# TG 18:2_32:2

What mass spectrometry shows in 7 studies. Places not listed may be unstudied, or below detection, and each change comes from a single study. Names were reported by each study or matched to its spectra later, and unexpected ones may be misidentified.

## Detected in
N/TERT-1 cells (Homo sapiens)	1 study
786-O xenograft tumor (Homo sapiens with Mus musculus)	1 study
blood serum (Homo sapiens)	1 study
blood plasma (Homo sapiens)	1 study
breast cancer cell lines (Homo sapiens)	1 study
EO771 cells (Mus musculus)	1 study
blubber (Tursiops truncatus)	1 study

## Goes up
palmitoleic acid (5 µM, 2 days) vs DMSO — mouse EO771 breast cancer cells — 160× (n=3)